Metabolites in oil-induced decidualized versus contralateral uterine horns of pseudopregnant mice

Pseudopregnancy was induced by mating female mice with vasectomized males. On day 4, sesame oil was infused into one uterine horn. Such an intraluminal stimulus makes endometrial stromal cells proliferate and differentiate into decidual cells, as they would around an implanting embryo. The uninfused horn of the same animal served as control, and both horns were collected on day 8 and analysed by gas chromatography–mass spectrometry.

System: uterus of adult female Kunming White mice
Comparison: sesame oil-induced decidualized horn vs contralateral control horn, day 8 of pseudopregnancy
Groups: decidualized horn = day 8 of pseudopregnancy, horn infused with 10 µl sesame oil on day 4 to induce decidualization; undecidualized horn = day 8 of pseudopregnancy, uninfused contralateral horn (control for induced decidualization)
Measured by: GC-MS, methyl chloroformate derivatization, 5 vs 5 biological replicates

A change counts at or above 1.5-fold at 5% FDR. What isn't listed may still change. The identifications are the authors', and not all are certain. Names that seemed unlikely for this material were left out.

Of 48 compounds tested, 5 were higher and none lower in “decidualized horn” than in “undecidualized horn”.

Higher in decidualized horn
Name	Fold change	Same direction in
2-Aminoadipic acid	4.1x	5/5
Malic acid	2.5x	5/5
Glutaric acid	2.2x	5/5
Lactic acid	2x	5/5
Fumaric acid	1.7x	5/5

Every compound that passed is higher in the decidualized horn. The largest rise, about fourfold, is in 2-aminoadipic acid; glutaric acid, which lies further along the same lysine breakdown route, rises about twofold, alongside the tricarboxylic acid cycle intermediates malate and fumarate and the glycolytic end product lactate. The decidualized horn is a much enlarged tissue with a different cell make-up, and it may retain residues of the infused oil.